# Metabolites of adult female zebrafish intestine (negative-ion LC-MS)

Intestines were taken from unexposed adult female AB-strain zebrafish that served as controls in a study of chronic exposure to the fluoroquinolone antibiotic ciprofloxacin. Each sample pooled the intestines of five fish. Extracts were profiled by untargeted reverse-phase LC-MS/MS in negative-ion mode, and compounds were annotated by accurate mass and spectral matching.

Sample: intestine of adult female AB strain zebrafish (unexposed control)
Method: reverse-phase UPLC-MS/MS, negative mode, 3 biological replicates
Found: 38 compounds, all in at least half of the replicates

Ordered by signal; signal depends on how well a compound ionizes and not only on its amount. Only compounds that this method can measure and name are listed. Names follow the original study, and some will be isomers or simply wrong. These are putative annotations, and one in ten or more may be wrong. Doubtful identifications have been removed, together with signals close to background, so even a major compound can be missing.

Malic acid
Glutamic acid
Tyrosine
Aspartic acid
Taurine
Uracil
Histidine
Glycerophosphoethanolamine
Arginine
Hypoxanthine
N-Acetylglucosamine or N-Acetylgalactosamine
Asparagine
N-Acetylneuraminic acid
Ala-Glu
Cholesterol sulfate
Glycerol 3-phosphate
Proline
Serine
Glucuronic acid
Glucosamine 6-phosphate
Pantothenic acid
Phenylalanine
Uridine
Palmitoleic acid
Glyceric acid
Thymine
6-Phosphogluconic acid
Glutathione disulfide
Adenine
Thymidine
2-Oxoglutaric acid
Stearic acid
FA 20:1
LPE 16:0
UDP-N-acetylgalactosamine
Pseudouridine
UDP
LPI 20:4

Amino acids and small organic acids lead the list, with malic, glutamic and aspartic acid and taurine among the strongest signals. Amino sugars and N-acetylneuraminic acid, both building blocks of glycoproteins such as mucins, are also detected. Whole intestine can carry luminal contents, so some compounds may come from diet or gut microbes rather than the tissue itself.